## Phosphatidylcholine species in untreated wild-type adult Caenorhabditis elegans

Wild-type N2 nematodes were grown on bacteria and given vehicle only for two days, from day four to day six of age, then harvested whole for lipid extraction. Phosphatidylcholines were measured by targeted reversed-phase LC-MS/MS against a spiked PC internal standard. The names give total acyl carbons and double bonds, not the individual chains.

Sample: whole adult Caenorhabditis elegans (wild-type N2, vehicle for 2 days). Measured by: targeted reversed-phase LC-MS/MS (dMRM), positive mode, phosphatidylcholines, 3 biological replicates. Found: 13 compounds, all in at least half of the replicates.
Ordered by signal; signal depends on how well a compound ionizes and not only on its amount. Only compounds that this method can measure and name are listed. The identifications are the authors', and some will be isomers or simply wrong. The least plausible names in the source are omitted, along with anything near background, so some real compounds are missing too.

PC 36:3
PC 36:2
PC 34:2
PC 36:4
PC 38:5
PC 38:4
PC 34:1
PC 36:5
PC 34:3
PC 36:0
PC 32:1
PC 36:1
PC 32:0

Species with 36 and 34 carbons and two to four double bonds lead the list, such as PC 36:3, 36:2 and 34:2. This fits the worm's abundant C18 unsaturated fatty acids. Intensities were scaled to a single internal standard, so ranks between species are only approximate.